Title: CAR 6:0-DC

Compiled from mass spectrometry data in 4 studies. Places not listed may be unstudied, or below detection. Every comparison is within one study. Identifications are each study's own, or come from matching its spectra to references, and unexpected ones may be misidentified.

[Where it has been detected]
- blood serum (Bos taurus) [1 study]
- urine (Homo sapiens) [1 study]
- blood plasma (Homo sapiens) [1 study]
- blood serum (Mus musculus) [1 study]